## Palmitoleamide

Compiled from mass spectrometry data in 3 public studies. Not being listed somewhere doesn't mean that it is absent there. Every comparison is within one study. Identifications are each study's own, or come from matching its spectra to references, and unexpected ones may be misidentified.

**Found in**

  colon (Mus musculus): 1 study
  cecal contents (Mus musculus): 1 study
  blood serum (Mus musculus): 1 study